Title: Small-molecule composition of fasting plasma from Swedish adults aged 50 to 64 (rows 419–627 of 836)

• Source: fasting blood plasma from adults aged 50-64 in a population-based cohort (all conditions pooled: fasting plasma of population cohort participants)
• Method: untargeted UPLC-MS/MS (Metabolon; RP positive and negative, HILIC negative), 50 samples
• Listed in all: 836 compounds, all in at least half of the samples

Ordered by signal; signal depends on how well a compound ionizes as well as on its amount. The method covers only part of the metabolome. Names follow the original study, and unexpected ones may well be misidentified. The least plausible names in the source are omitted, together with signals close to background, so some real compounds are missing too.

compound,found in
Thymol sulfate,50/50
CAR 5:0;DC,50/50
CAR 4:0;OH,50/50
5-Methyluridine,50/50
S-Sulfocysteine,50/50
1-Methylnicotinamide,50/50
PC P-16:0/16:1 (tentative),50/50
4-Hydroxyphenylpyruvic acid,50/50
Pi-Methylimidazoleacetic acid,50/50
FA 22:3 (tentative),44/50
Pregnenolone sulfate,48/50
Eicosanedioic acid,50/50
Methionine sulfone,50/50
Taurolithocholic acid 3-sulfate,50/50
Pentonic acid (tentative),50/50
Nicotinamide,48/50
gamma-Glu-Cit (tentative),50/50
"1,3-Dimethyluric acid",50/50
4-Hydroxy-2-oxoglutaric acid,49/50
Taurocholenate sulfate (tentative),50/50
N-Acetylmethionine,50/50
1-Methyl-5-imidazolelactic acid,50/50
3-Methoxycatechol sulfate,50/50
Erythritol,50/50
Cys-Gly,49/50
"1,3,7-Trimethyluric acid",49/50
1-Methyl-4-imidazoleacetic acid,48/50
4-Hydroxyhippuric acid,50/50
CAR 24:0 (tentative),50/50
2-Oxooctanoic acid,50/50
"1,2,3-Benzenetriol sulfate",50/50
DG 18:1_20:4 (tentative),49/50
7-Methylxanthine,50/50
Octadecadienedioic acid (tentative),50/50
2-Oxoarginine (tentative),50/50
S-Methylcysteine,50/50
Butyric acid or Isobutyric acid,50/50
Hydroxyasparagine (tentative),50/50
N-Acetylneuraminic acid,50/50
N-Acetylcarnosine,50/50
CAR 26:1 (tentative),50/50
3-Hydroxyoctanoic acid,50/50
1-Ribosylimidazoleacetic acid (tentative),50/50
Cer 18:0;O2/16:0,50/50
LPE P-18:0 (tentative),50/50
Kynurenic acid,50/50
LPI 16:0,47/50
Methyl 4-hydroxybenzoate sulfate,50/50
gamma-Glu-Glu,50/50
FA 24:6,40/50
"2,3-Dihydroxyisovaleric acid",50/50
Taurochenodeoxycholic acid,50/50
Ethyl beta-D-glucopyranoside,50/50
2-Hydroxy-4-(methylthio)butanoic acid,50/50
Galactonic acid,41/50
Dodecanedioic acid,50/50
gamma-Glu-Leu,50/50
Hexadecanedioic acid,50/50
Dopamine 3-O-sulfate,50/50
"3beta,7alpha-Dihydroxy-5-cholestenoic acid",50/50
Oxindolylalanine,50/50
N6-Acetyllysine,50/50
Formiminoglutamic acid,48/50
Dihydroorotic acid,50/50
SM 38:3;O2 (tentative),50/50
FA 7:1;DC (tentative),50/50
gamma-Glu-Met,50/50
Methylsuccinic acid,50/50
Cortisol,50/50
6-Oxopiperidine-2-carboxylic acid,50/50
"5alpha-Pregnane-3beta,20alpha-diol disulfate",50/50
Tetradecanedioic acid,50/50
3-Hydroxyisovalerylcarnitine,50/50
2-Hydroxyisocaproic acid,50/50
1-Pyrroline-5-carboxylic acid,42/50
3-Hydroxyhexanoic acid,50/50
N-Palmitoyl serine,43/50
MG 16:1 (tentative),44/50
3-Amino-2-piperidone,50/50
2-Hydroxy-3-methylpentanoic acid,50/50
3-Hydroxybutyrylglycine (tentative),50/50
Cer 18:2;O2/16:0 (tentative),50/50
N-Acetylputrescine,50/50
N-Palmitoylglycine,50/50
DG 18:2_18:2 (tentative),40/50
DG 18:2_20:4 (tentative),48/50
Metabolonic lactone sulfate,50/50
4-Allylpyrocatechol sulfate,50/50
Benzoic acid,50/50
Acetoacetic acid,46/50
2-Hydroxyglutaric acid,50/50
21-Hydroxypregnenolone disulfate,50/50
LPE P-16:0 (tentative),50/50
p-Cresol glucuronide (tentative),49/50
Cholic acid,49/50
Glycoursodeoxycholic acid,50/50
Vanillylmandelic acid,50/50
Cholest-4-en-3-one,48/50
LacCer 18:1;O2/22:0 (tentative),50/50
N-Acetyl-2-aminooctanoic acid (tentative),50/50
Taurodeoxycholic acid,45/50
5-Hydroxylysine,50/50
Cer 32:1;O2 (tentative),49/50
Isoursodeoxycholic acid,50/50
N-Oleoyl taurine,50/50
Serotonin,45/50
Docosanedioic acid,50/50
2-Aminoheptanoic acid,50/50
FA 10:1,50/50
Perfluorooctanoic acid,50/50
3-Hydroxyadipic acid,45/50
Orotidine,50/50
Androsterone glucuronide,48/50
11beta-Hydroxyandrosterone 3-glucuronide,50/50
Cer 18:2;O2/18:0 (tentative),50/50
2-Acetamidophenol sulfate,46/50
"N2-Acetyl-N6,N6-dimethyllysine",48/50
PI 16:0_20:4 (tentative),50/50
N-Acetyl-beta-alanine,50/50
3-Methoxytyrosine,50/50
Thyroxine,50/50
CAR 20:1 (tentative),50/50
LPC 24:0,50/50
2-Hydroxylauric acid,49/50
gamma-Glu-Tyr,50/50
2'-O-Methylcytidine,50/50
Guanidoacetic acid,50/50
Cer 17:1;O2/16:0 (tentative),50/50
Methyl glucopyranoside,49/50
Tetradecadienedioic acid (tentative),50/50
2-Hydroxyoctanoic acid,50/50
AMP,50/50
Heme,49/50
6-Bromotryptophan,50/50
N1-Acetylspermidine or N8-Acetylspermidine,50/50
Glutaric acid,47/50
Tetrahydrocortisol glucuronide,50/50
FA 16:1;DC (tentative),50/50
2-Aminoadipic acid,50/50
N-Oleoyl serine,50/50
Cer 18:0;O2/18:0 (tentative),49/50
MG 20:4,48/50
Sphingosine,50/50
N-Methylhydroxyproline (tentative),46/50
CAR 18:3 (tentative),50/50
Linoleoyl ethanolamide,50/50
PE 18:1_22:6 (tentative),43/50
Glycodeoxycholic acid 3-sulfate,48/50
3-Methylglutarylcarnitine,50/50
Tiglylcarnitine,50/50
gamma-Glu-Val,50/50
Deoxycholic acid glucuronide,50/50
N-Acetylhistidine,50/50
4-Methoxyphenol sulfate,46/50
N2-Acetyl-N6-methyllysine,49/50
gamma-Carboxyglutamic acid,50/50
N-Acetylglucosamine or N-Acetylgalactosamine,50/50
Caffeic acid sulfate,37/50
Glycochenodeoxycholic acid 3-sulfate,50/50
Salicyluric acid,45/50
Pro-Gly,45/50
Palmitoylcholine,50/50
Etiocholanolone glucuronide,49/50
beta-Citrylglutamic acid,50/50
Hydroxytrimethyllysine (tentative),50/50
3-(3-Hydroxyphenyl)propanoic acid,47/50
LPG 16:0 (tentative),50/50
C-Glycosyltryptophan,50/50
Ethyl alpha-glucopyranoside,49/50
Quinolinic acid,50/50
"3,7-Dimethyluric acid",49/50
Phenylacetylcarnitine,50/50
Heptanoic acid,50/50
PI 16:0_18:2,50/50
Picolinic acid,47/50
1-Carboxyethylvaline,50/50
CAR 18:1;DC (tentative),50/50
CAR 6:0;DC,50/50
Linoleoylcholine (tentative),49/50
LPG 18:0,50/50
Campesterol,41/50
"5alpha-Pregnane-3beta,20alpha-diol monosulfate",50/50
N-Acetylvaline,50/50
gamma-Glu-Ile (tentative),50/50
CAR 20:4,50/50
Taurocholic acid,47/50
Hexanoylglutamine,50/50
Propionylglycine,50/50
N-Acetylglutamine,50/50
Succinylcarnitine,50/50
"N2,N2-Dimethylguanosine",50/50
5'-Methylthioadenosine,50/50
Sphinganine 1-phosphate,50/50
"5alpha-Androstane-3alpha,17beta-diol monosulfate",48/50
Pyrraline,49/50
gamma-Glu-Phe,50/50
CAR 17:0 (tentative),50/50
Ile-Gly,50/50
CAR 18:0;DC (tentative),50/50
MG 20:3,43/50
Cortisone,50/50
Gentisic acid,46/50
CAR 20:3 (tentative),50/50
3-Ethylcatechol sulfate,47/50
N-Stearoyltaurine,50/50
LPG 18:2 (tentative),50/50
Pregnanediol 3-O-glucuronide,49/50
gamma-CEHC,50/50
Ethyl glucuronide,40/50